## Polar metabolites in wild-type C57BL/6N mouse plasma (HILIC, negative ion mode)

Blood was collected by retro-orbital puncture under isoflurane anaesthesia from 16-week-old wild-type C57BL/6N male and female mice, and lithium-heparin plasma was prepared. Metabolites were extracted by methanol protein precipitation and analysed by untargeted hydrophilic interaction chromatography with high-resolution mass spectrometry in negative ion mode, which favours organic acids, sugars and fatty acids.

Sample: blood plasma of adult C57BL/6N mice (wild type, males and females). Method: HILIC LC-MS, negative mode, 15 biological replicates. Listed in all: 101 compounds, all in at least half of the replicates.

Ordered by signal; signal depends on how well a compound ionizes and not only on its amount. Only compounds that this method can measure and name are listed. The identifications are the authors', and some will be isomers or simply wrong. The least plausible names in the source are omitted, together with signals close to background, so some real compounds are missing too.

- Glucose
- Malic acid
- Citric acid
- Pyroglutamic acid
- Taurine
- Uric acid
- Glutamine
- Leucine
- Valine
- Indoxyl sulfate
- Threonic acid
- Tryptophan
- 2-Oxoglutaric acid
- Alanine
- 1,5-Anhydroglucitol
- Tyrosine
- Arginine
- Gluconic acid
- Ketoleucine
- Phenylalanine
- Threonine
- Succinic acid
- Lysine
- 2-Hydroxyglutaric acid
- Proline
- Citrulline
- Myristic acid
- Linolenic acid
- Allantoin
- Histidine
- Glutamic acid
- Serine
- 2-Hydroxy-3-methylbutyric acid
- Dihomo-gamma-linolenic acid
- Creatine
- Pantothenic acid
- Orotic acid
- Dihydrouracil
- Urocanic acid
- 4-Hydroxyphenyllactic acid
- Asparagine
- N-Acetylaspartic acid
- Uracil
- Glyceric acid
- Hydrocinnamic acid
- Hippuric acid
- Indolelactic acid
- Glycolic acid
- 4-Acetamidobutanoic acid
- Ornithine
- Phenylacetylglycine
- EPA
- Isovalerylglycine
- Cystine
- N-Acetylalanine
- 13-HODE
- Indole-3-propionic acid
- Creatinine
- 3-Methylhistidine
- Glucuronic acid
- Aspartic acid
- Phenyllactic acid
- Nicotinamide
- Caproic acid
- Benzoic acid
- Anthranilic acid
- Deoxyuridine
- Arachidic acid
- 2-Aminobutyric acid
- Cholic acid
- 4-Pyridoxic acid
- Taurocholic acid
- 2-Methylbutyric acid
- Caprylic acid
- Kynurenic acid
- Indole-3-acetic acid
- Pipecolic acid
- Uridine
- Capric acid
- Erythritol
- Deoxycholic acid
- Phenylacetic acid
- N-Glycolylneuraminic acid
- 3-Hydroxydecanoic acid
- Guanidoacetic acid
- Arabitol
- Corticosterone
- Azelaic acid
- Anserine
- Hexadecanedioic acid
- Kynurenine
- FA 24:1
- 3-Hydroxydodecanoic acid
- 4-Hydroxybenzoic acid
- Cystathionine
- Behenic acid
- 5-Hydroxylysine
- Adenine
- Nicotinic acid
- Cysteine
- Methylimidazoleacetic acid

Glucose, malic acid and citric acid are among the strongest signals, alongside pyroglutamic acid, taurine and uric acid. Indoxyl sulfate, a host-modified product of gut bacterial tryptophan breakdown, ranks high, and several other microbial or dietary aromatic compounds such as hippuric acid, phenylacetylglycine and indole-3-propionic acid are detected.